## 2,3-Dihydroxypropane-1-sulfonic acid

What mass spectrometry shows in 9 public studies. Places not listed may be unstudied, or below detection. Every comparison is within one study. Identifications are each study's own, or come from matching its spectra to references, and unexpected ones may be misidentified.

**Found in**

cultured cells (Coscinodiscus radiatus): 1 study
cultured cells (Coscinodiscus radiatus with Marinobacter sp. CS1): 1 study
cultured cells (Coscinodiscus radiatus with Mameliella sp. CS4): 1 study
cultured cells (Gephyrocapsa oceanica): 1 study
cultured cells (Micromonas pusilla): 1 study
cultured cells (Prymnesium polylepis): 1 study
coastal seawater (microbial community): 1 study

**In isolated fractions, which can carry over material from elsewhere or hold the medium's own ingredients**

cultured cells, culture medium (Coscinodiscus radiatus): 1 study
cultured cells, culture medium (Coscinodiscus radiatus with Marinobacter sp. CS1): 1 study
cultured cells, culture medium (Coscinodiscus radiatus with Mameliella sp. CS4): 1 study
cultured cells, extracellular vesicles (Coscinodiscus radiatus): 1 study
seawater, dissolved metabolites (Plexaura homomalla): 1 study
seawater, dissolved metabolites (Porites astreoides): 1 study
seawater, dissolved metabolites (Pseudodiploria strigosa): 1 study
seawater, dissolved metabolites (Ramicrusta textilis): 1 study
seawater, dissolved metabolites (Siderastrea siderea): 1 study
seawater, dissolved fraction (microbial community): 1 study
coral reef seawater, dissolved fraction (microbial community): 1 study
seawater, dissolved metabolites (microbial community): 1 study
deep seawater, dissolved organic matter (microbial community): 1 study
hydrothermal vent fluid, dissolved organic matter (microbial community): 1 study
coral reef seawater, dissolved organic matter (microbial community): 1 study

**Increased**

nitrogen stress vs nutrient replete, in cultured cells of the diatom Chaetoceros affinis CCMP159: 2.8x (n=3)
nitrogen stress vs nutrient replete, in cultured cells of the haptophyte Prymnesium (Chrysochromulina) polylepis CCMP1757: 2.5x (n=3)

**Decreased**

old vs young cells, both in control medium for 3 days, in cells of the diatom Coscinodiscus radiatus RCC 7277 (intracellular metabolites): 2.9x (n=5)
Marinobacter sp. CS1 filtrate vs control medium, young cells, in cells of the diatom Coscinodiscus radiatus RCC 7277 (intracellular metabolites): 2.9x (n=5)
Mameliella sp. CS4 filtrate vs control medium, young cells, in cells of the diatom Coscinodiscus radiatus RCC 7277 (intracellular metabolites): 2x (n=5)
Marinobacter sp. CS1 filtrate vs control medium, old cells, in cells of the diatom Coscinodiscus radiatus RCC 7277 (intracellular metabolites): 3x (n=5); this study has 2 more such comparisons